== Heptanal ==

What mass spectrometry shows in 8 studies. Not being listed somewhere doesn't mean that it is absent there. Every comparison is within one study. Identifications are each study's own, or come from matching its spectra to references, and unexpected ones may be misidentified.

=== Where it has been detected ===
• berry (Vitis vinifera) | 2 studies
• fruit (Cucumis melo) | 1 study
• feces (Homo sapiens) | 1 study
• bud (Lycium barbarum) | 1 study
• longissimus dorsi muscle (Oryctolagus cuniculus) | 1 study
• anogenital region body odor (Suricata suricatta) | 1 study
• cheese (microbial community with Bos taurus) | 1 study

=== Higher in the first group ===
• water deficit vs irrigated, 93 days after anthesis (harvest) [berries of field-grown Vitis vinifera cv. Tocai Friulano grapevines]: 2.8x (n=3)
• ripening day 31 vs day 7, complete community [model smear-ripened cheese made from pasteurized cow's milk with a defined yeast and bacterial community]: 2.2x (n=3, technical repeats)

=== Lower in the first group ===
• Debaryomyces hansenii omitted vs complete community, day 31 [model smear-ripened cheese made from pasteurized cow's milk with a defined yeast and bacterial community]: 2.5x (n=3, technical repeats)